# Metabolite changes in Nicotiana tabacum filler leaves after 24 h of solid-state fermentation with Enterobacter hormaechei

Tobacco filler leaves at 30% moisture were sprayed with Enterobacter hormaechei and incubated sealed at 30 °C and 70% humidity. Leaves after 24 h of fermentation are compared with leaves sampled immediately after inoculation. Extracts were methoximated and silylated and profiled by gas chromatography–time-of-flight mass spectrometry.

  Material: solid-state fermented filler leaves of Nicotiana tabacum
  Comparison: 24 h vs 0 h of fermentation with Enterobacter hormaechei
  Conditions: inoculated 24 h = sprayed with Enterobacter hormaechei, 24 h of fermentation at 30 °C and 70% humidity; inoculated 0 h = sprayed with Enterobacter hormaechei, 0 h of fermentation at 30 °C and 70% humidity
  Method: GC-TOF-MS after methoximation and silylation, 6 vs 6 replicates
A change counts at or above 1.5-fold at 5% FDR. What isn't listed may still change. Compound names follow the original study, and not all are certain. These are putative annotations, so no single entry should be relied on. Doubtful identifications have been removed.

Of 62 compounds tested, none was higher and 1 lower in “inoculated 24 h” than in “inoculated 0 h”.

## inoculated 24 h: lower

| name | factor |
| --- | --- |
| Tyrosine | 47-fold |

Tyrosine falls sharply by 24 h, and the drop largely persists at 72 h, consistent with consumption of tyrosine during fermentation. The comparison is across time within inoculated leaves, so the leaf's own processes and resident microbes may also contribute.